**Intracellular metabolites of Streptomyces clavuligerus F613-1 mycelium after 24 h in low-peptone fermentation medium**

Streptomyces clavuligerus F613-1 is an industrial producer of clavulanic acid, a β-lactamase inhibitor built from arginine and a glycerol-derived three-carbon unit. Mycelium was grown in shake flasks in ML medium, which has soybean peptone as its organic nitrogen source at half the level of the richer MH medium, plus dextrin and glycerol trioleate as carbon sources. Cells were harvested at 24 h, an early stage of clavulanic acid synthesis, washed in phosphate-buffered saline and extracted in cold methanol–acetonitrile. Polar metabolites were profiled by HILIC LC-MS in negative ion mode.

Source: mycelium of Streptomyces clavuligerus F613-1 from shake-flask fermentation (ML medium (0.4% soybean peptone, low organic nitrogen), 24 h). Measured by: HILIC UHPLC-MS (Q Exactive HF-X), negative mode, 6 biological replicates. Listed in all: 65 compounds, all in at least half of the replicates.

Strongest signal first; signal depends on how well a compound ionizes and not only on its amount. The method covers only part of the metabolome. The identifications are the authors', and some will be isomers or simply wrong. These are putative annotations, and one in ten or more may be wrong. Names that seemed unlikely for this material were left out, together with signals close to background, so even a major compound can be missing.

metabolite	found in
Hypoxanthine	6/6
Oleic acid	6/6
Uridine	6/6
Valine	6/6
Pentadecanoic acid	6/6
Palmitoleic acid	6/6
Glutamic acid	6/6
Myristic acid	6/6
Proline	6/6
Phosphate	6/6
Ketoleucine	6/6
Aspartic acid	6/6
Inosine	6/6
2-Oxobutanoic acid	6/6
Methionine	6/6
Asparagine	6/6
Guanine	6/6
3-Methyl-2-oxobutanoic acid	6/6
Tyrosine	6/6
Nicotinic acid	6/6
Pyroglutamic acid	6/6
N-Acetylmuramic acid	6/6
Deoxyuridine	6/6
Xanthine	6/6
Arginine	6/6
Cytidine	6/6
Pyruvic acid	6/6
Thymine	6/6
D-Alanyl-D-alanine	6/6
Deoxyinosine	6/6
Tryptophan	6/6
Cytosine	6/6
Pseudouridine	6/6
2-Oxoglutaric acid	6/6
Lysine	6/6
Citrulline	6/6
Palmitic acid	6/6
N-Acetylglutamic acid	6/6
Succinic acid	6/6
Lauric acid	6/6
Malic acid	6/6
Deoxyguanosine	6/6
Ala-Gly	6/6
Malonic acid	6/6
Deoxycytidine	6/6
Erythrose 4-phosphate	6/6
2-Aminoadipic acid	6/6
Glucose 6-phosphate	6/6
Diaminopimelic acid	6/6
Serine	6/6
Phenylalanine	6/6
N-Acetylglucosamine 1-phosphate	6/6
2-Keto-3-deoxygluconic acid	6/6
LPA 16:0	6/6
dTMP	6/6
N-Acetylglucosamine	6/6
dCMP	6/6
dAMP	6/6
Ribose 5-phosphate	6/6
Trehalose 6-phosphate	6/6
15-Methylpalmitic acid	6/6
5'-Methylthioadenosine	6/6
UDP-N-acetylglucosamine	6/6
Riboflavin	6/6
2-Oxoadipic acid	5/6

Nucleobases and nucleosides, led by hypoxanthine and uridine, sit near the top alongside free amino acids such as valine and glutamic acid. Peptidoglycan building blocks (N-acetylmuramic acid, D-alanyl-D-alanine, diaminopimelic acid, UDP-N-acetylglucosamine) are detected, as are the branched-chain keto acids ketoleucine and 3-methyl-2-oxobutanoic acid and odd-chain or branched fatty acids typical of streptomycete membranes. Because the medium contains glycerol trioleate, some of the oleic acid signal may come from the medium lipid carried over with or taken up by the mycelium.